Title: Small molecules detected in cultured Emiliania huxleyi cells by GC-MS

Emiliania huxleyi is a globally abundant coccolithophore, a haptophyte alga covered in calcite plates, that forms large blooms. Cells from mid-exponential cultures were centrifuged, freeze-dried, extracted in methanol and profiled by gas chromatography-mass spectrometry of trimethylsilyl derivatives. The work characterised phytoplankton-derived compounds that might attract marine prokaryotes.

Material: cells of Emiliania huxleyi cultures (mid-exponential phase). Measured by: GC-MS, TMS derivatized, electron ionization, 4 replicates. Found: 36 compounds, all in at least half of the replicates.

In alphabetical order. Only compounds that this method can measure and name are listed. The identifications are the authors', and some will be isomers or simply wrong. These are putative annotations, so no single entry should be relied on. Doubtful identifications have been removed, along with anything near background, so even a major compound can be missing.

- 2-Keto-gluconic acid
- Adenosine
- Alanine
- Arachidic acid
- beta-Alanine
- Capric acid
- Erythronic acid
- FA 16:1
- Fructose
- Fumaric acid
- Gluconolactone
- Glutaric acid
- Glyceric acid
- Glycolic acid
- Gulonic acid
- Heptadecanoic acid
- Heptanoic acid
- Leucine
- Linoleic acid
- Malic acid
- Mannitol
- Mannose
- Myristic acid
- Nicotinamide
- Nicotinic acid
- Nonanoic acid
- Palmitic acid
- Pentadecanoic acid
- Ribonic acid
- Stearic acid
- Succinic acid
- Threonic acid
- Tocopherol
- Trehalose
- Urea
- Valine

Mannitol, a sugar alcohol reported as a storage and osmotic compound in this alga, was detected, along with trehalose. Identifications are putative.